## Small-molecule content of semen from young men (HILIC LC-MS, negative ion mode)

Whole semen was collected by masturbation from healthy men aged 26 to 30 after two to seven days of abstinence, liquefied and frozen. Polar metabolites were extracted in cold methanol, acetonitrile and water and measured by hydrophilic-interaction chromatography with high-resolution mass spectrometry in negative ion mode. Semen is mostly secretion from the prostate and seminal vesicles, so its small molecules largely come from these glands rather than from sperm.

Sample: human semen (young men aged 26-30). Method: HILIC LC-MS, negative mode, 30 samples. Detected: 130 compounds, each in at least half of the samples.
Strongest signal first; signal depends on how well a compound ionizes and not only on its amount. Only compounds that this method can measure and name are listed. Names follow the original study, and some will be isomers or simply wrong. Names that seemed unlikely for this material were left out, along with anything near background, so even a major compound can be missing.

  Citric acid
  Tyrosine
  Leucine
  Cholesterol sulfate
  Uridine
  Lysine
  Fructose
  Glutamic acid
  Leu-Pro
  Valine
  Phenylalanine
  Aspartic acid
  Threonine
  cis-Aconitic acid
  Palmitic acid
  Arginine
  Sorbitol
  Lactic acid
  Arachidonic acid
  Vaccenic acid
  Docosahexaenoic acid
  Histidine
  Pyroglutamic acid
  Dehydroepiandrosterone sulfate
  Prostaglandin E2
  Taurine
  Glutamine
  Uric acid
  Ketoleucine
  Ile-Pro
  myo-Inositol
  Pyruvic acid
  Xanthine
  Malic acid
  Proline
  LPE 16:0
  Serine
  Linoleic acid
  Tryptophan
  Glycerophosphoethanolamine
  Ornithine
  Indoxyl sulfate
  LPE 18:1
  gamma-Glu-Glu
  Asparagine
  Gluconic acid
  3-Methyl-2-oxobutanoic acid
  Glycine
  gamma-Glu-Leu
  2-Aminobutyric acid
  N-Acetylneuraminic acid
  FA 20:1
  Myristic acid
  2-Hydroxybutyric acid
  Orotic acid
  4-Pyridoxic acid
  Caprylic acid
  Glutamylglycine
  Palmitoleic acid
  Inosine
  Lauric acid
  1,5-Anhydroglucitol
  Pentadecanoic acid
  2-Oxoglutaric acid
  Heptadecanoic acid
  Ala-Pro
  Methionine
  Capric acid
  Pro-Ala
  PE P-16:0/22:6
  Gly-Pro
  Glucose
  Pseudouridine
  Pregnenolone sulfate
  Hippuric acid
  Glucuronic acid
  1-Methylguanosine
  Ile-His
  Glycerophosphoric acid
  5-Hydroxylysine
  Arachidic acid
  gamma-Glu-Val
  PE P-16:0/20:4
  PE P-18:0/22:6
  FA 18:3
  4-Acetamidobutanoic acid
  Phenylacetylglutamine
  FA 24:1
  Phenyllactic acid
  Pantothenic acid
  Ribose
  Androsterone glucuronide
  PE 16:0_18:1
  PE 18:0_18:2
  Succinic acid
  Ascorbic acid
  N-Acetylaspartic acid
  PI 16:0_18:1
  LPC O-16:0
  5-Aminopentanoic acid
  UDP-N-acetylglucosamine
  PS 40:5
  His-Val
  Paraxanthine
  Glucose 1-phosphate
  PS 18:0_20:4
  Methionine sulfoxide
  UMP
  Ile-Gln
  SM 32:1;O2
  Ala-Gln
  S-Adenosylhomocysteine
  SM 34:1;O2
  PI 38:4
  UDP-glucose
  SM 34:2;O2
  Indole-3-acetic acid
  Carbamoylaspartic acid
  PS 40:4
  N-Acetylalanine
  Citrulline
  Cer 34:2;O2
  PI 36:2
  Hypotaurine
  Lys-Met
  Cystine
  PI 36:4
  PI 34:2
  Phosphoethanolamine
  cAMP

Citric acid dominates the list, as expected since the prostate secretes citrate into semen in large amounts, and fructose, the main sugar supplied by the seminal vesicles, ranks high. Free amino acids, uridine and cholesterol sulfate also rank near the top. Dietary and gut-derived compounds such as hippuric acid, indoxyl sulfate and paraxanthine are detected, which shows that semen carries metabolites that circulate in blood.